## Serum metabolite changes after maximal exercise in male sprinters

Male sprinters from a single training group did a graded cycling test to exhaustion after an overnight fast. Venous serum taken 5 minutes after the test was compared with their resting serum, using untargeted negative-mode LC-MS.

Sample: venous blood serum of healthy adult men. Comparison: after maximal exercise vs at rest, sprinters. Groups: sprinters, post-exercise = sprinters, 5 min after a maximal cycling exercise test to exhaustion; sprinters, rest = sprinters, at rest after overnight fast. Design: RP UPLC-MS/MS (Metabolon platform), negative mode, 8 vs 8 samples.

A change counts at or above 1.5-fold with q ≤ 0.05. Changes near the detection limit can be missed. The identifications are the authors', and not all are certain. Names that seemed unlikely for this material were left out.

Of 345 compounds tested, 14 were higher and 1 lower in “sprinters, post-exercise” than in “sprinters, rest”.

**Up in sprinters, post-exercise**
Pyruvic acid  24-fold, 8/8 agree
Lactic acid  7.1-fold, 8/8 agree
1-Carboxyethylleucine  6.5-fold, 8/8 agree
Malic acid  5.4-fold, 8/8 agree
1-Carboxyethylphenylalanine  4.8-fold, 8/8 agree
1-Carboxyethyltyrosine  4.2-fold, 8/8 agree
Glycerol  3.8-fold, 8/8 agree
Hypoxanthine  3.4-fold, 8/8 agree
1-Carboxyethylvaline  3.2-fold, 8/8 agree
1-Carboxyethylisoleucine  2.7-fold, 8/8 agree
Pantothenic acid  2.4-fold, 8/8 agree
Ketoleucine  1.6-fold, 8/8 agree
3-Methyl-2-oxobutanoic acid  1.5-fold, 8/8 agree
3-Methyl-2-oxovaleric acid  1.5-fold, 8/8 agree

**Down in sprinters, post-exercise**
Oxalic acid  2.7-fold, 8/8 agree

Pyruvate rises most sharply, followed by lactate and lactate-conjugated amino acids, malate, glycerol and hypoxanthine. Oxalate falls.